Title: Serum metabolites of unexposed Sprague-Dawley rats at two weeks, positive-ion HILIC LC-MS

Sprague-Dawley rats that were never placed in the smoke chamber served as controls in a model of chronic obstructive pulmonary disease induced by daily cigarette smoke exposure. Serum from the two-week control group was profiled by hydrophilic interaction chromatography with mass spectrometry in positive ion mode, which favours amines, choline-containing lipids and acylcarnitines.

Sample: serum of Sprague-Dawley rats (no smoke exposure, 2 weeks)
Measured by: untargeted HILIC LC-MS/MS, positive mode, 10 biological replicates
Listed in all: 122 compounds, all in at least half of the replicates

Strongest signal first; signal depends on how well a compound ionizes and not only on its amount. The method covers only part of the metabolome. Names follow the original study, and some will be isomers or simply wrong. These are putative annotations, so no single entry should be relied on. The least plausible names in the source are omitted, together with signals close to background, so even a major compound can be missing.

Carnitine
SM 18:1;O2/16:0
PC 18:1_22:5
LPC 18:1
SM 18:1;O2/24:1
PC 16:0_22:4
Choline
Proline
PC 18:0_22:5
PC 16:0_16:0
Glycerophosphocholine
LPC 15:0
Leucine
PC 16:0_22:5
LPC 16:1
Arginine
LPC 20:3
PC 18:1_22:6
Valine
LPC 14:0
Phenylalanine
N1-Methyl-2-pyridone-5-carboxamide
Nicotinamide
Trigonelline
LPC 18:3
CAR 3:0
CAR 4:0
LPC 16:0
Tyrosine
LPC 18:2
Methionine
LPC 20:2
LPC 17:0
SM 18:1;O2/22:0
PC 16:0_22:6
2-Aminobutyric acid
LPC 20:0
Pyroglutamic acid
Deoxycarnitine
Hydroxyproline
LPC O-16:1
3-Methylhistidine
Trimethylamine N-oxide
LPC 24:0
2-Methylbutyrylcarnitine
PC 15:0_18:1
1-Methylnicotinamide
Cytidine
LPC 22:0
Palmitoylethanolamide
Pro-Hyp
LPC 22:6
Histidine
Citrulline
CAR 18:2
LPC 22:4
PC 14:0_18:1
SM 18:1;O2/20:0
Guanidoacetic acid
CAR 18:0
Cer 18:1;O2/24:1
LPE 20:4
7-Methylguanine
5-Methylcytidine
Lysine
CAR 14:0
PE 16:0_20:4
Glutamine
Cer 18:1;O2/16:0
ADMA
LPC P-18:1
PC 14:0_18:2
4-Guanidinobutanoic acid
Thiamine
LPC 20:4
CAR 16:1
1-Methylhistidine
Serine
CAR 14:1
LPC 22:5
Asparagine
PC 15:0_18:0
Kynurenine
Pantothenic acid
Daidzein
CAR 12:0
CAR 6:0
Sphinganine
Leu-Ile
Oleoyl ethanolamide
Leu-Arg
Val-Leu
Kynurenic acid
Cholic acid
Serotonin
Ornithine
CAR 8:0
CAR 2:0
PC 15:0_16:0
gamma-Glu-Ile
LPE 20:5
3-Hydroxyisovalerylcarnitine
Adenine
2-Aminoadipic acid
LPE 16:1
N-Acetylhistidine
N6-Acetyllysine
Leu-Trp
Adenosine
Ile-Ala
3-Aminoisobutyric acid
Leu-Phe
Leu-Gly
CAR 10:0
LPI 20:4
Gly-Gly
N-Acetyltryptophan
Xanthurenic acid
Nicotinic acid
1-Methylguanosine
Daidzein 4'-O-glucuronide
LPI 18:0

Carnitine, sphingomyelins, phosphatidylcholines and lysophosphatidylcholines dominate the top, as expected for choline-containing lipids that ionise well in positive mode. Short-chain acylcarnitines and free amino acids such as proline, leucine and valine follow. The soy isoflavone daidzein and its glucuronide are detected, most likely from the plant-based diet.